Small molecules in serum of vehicle-treated male C57BL/6 mice, positive-ion LC-MS

These are the untreated control mice of a study on ochratoxin A and the gut–brain axis: male C57BL/6 mice gavaged every other day for four weeks with vehicle (dilute sodium bicarbonate and water). Their serum was surveyed by untargeted reverse-phase liquid chromatography–mass spectrometry in positive ion mode.

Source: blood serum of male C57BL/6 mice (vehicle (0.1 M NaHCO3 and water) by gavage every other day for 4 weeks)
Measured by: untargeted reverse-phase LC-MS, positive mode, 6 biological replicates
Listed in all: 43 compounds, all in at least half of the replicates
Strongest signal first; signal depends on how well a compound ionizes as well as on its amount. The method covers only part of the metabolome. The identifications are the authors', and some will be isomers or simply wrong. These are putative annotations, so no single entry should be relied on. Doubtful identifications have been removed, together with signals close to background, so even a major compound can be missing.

rank	compound	seen_in
1	7-Ketolithocholic acid	6/6
2	LPE 16:0	6/6
3	LPC 18:1	6/6
4	Isoleucine	6/6
5	LPE 18:0	6/6
6	Proline	6/6
7	12-Ketolithocholic acid	6/6
8	Methionine	6/6
9	Valine	6/6
10	Creatine	6/6
11	Deoxycarnitine	6/6
12	N-Acetylneuraminic acid	6/6
13	LPC 20:4	6/6
14	Sphingosine	6/6
15	Pantothenic acid	6/6
16	Urocanic acid	6/6
17	Ile-Val	6/6
18	Lysine	6/6
19	5-Hydroxyindoleacetic acid	6/6
20	LPC 20:5	6/6
21	Adenine	6/6
22	gamma-Glu-Val	6/6
23	Carnitine	6/6
24	Equol	6/6
25	Leu-Leu	6/6
26	Histidine	6/6
27	Ile-Glu	6/6
28	Guanosine	6/6
29	Creatinine	6/6
30	Glycitein	5/6
31	Sphinganine	6/6
32	Threonine	6/6
33	CAR 12:0	6/6
34	Daidzein	6/6
35	Genistein	5/6
36	Ala-Leu	6/6
37	Aspartic acid	6/6
38	Uridine	6/6
39	Xanthurenic acid	6/6
40	CAR 2:0	6/6
41	Deoxyuridine	6/6
42	Glycine	6/6
43	N-Acetylputrescine	3/6

Keto bile acids, lysophosphatidylethanolamines and lysophosphatidylcholines, and branched-chain and other amino acids are prominent. The soy isoflavones daidzein, genistein and glycitein come from the chow, and equol is made from daidzein by gut bacteria, so these reflect diet and microbiota.